## Mevastatin versus DMSO vehicle in human Hep-G2 cells: polar metabolites (HILIC, negative mode)

Hep-G2 human hepatoblastoma cells were exposed for 2 h to mevastatin (compactin), a statin that inhibits HMG-CoA reductase, the rate-limiting enzyme of cholesterol synthesis, or to the DMSO vehicle. Mevastatin is a lactone prodrug that is hydrolysed to its active open hydroxy-acid form. Polar metabolites were measured by HILIC LC-MS in negative ion mode.

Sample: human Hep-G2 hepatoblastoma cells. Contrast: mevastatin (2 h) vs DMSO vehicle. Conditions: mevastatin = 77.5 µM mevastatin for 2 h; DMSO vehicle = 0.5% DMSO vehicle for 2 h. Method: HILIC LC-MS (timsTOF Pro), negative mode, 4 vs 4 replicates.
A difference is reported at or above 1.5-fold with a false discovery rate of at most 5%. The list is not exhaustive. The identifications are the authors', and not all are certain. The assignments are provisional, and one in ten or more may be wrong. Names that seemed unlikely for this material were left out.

Of 14 compounds tested, 1 was higher and none lower in “mevastatin” than in “DMSO vehicle”.

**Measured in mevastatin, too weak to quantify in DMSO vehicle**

| metabolite | replicates detected |
| --- | --- |
| Mevinic acid | 4/4 |

The hydroxy-acid form of the drug itself is detected in treated cells and not in vehicle-treated cells.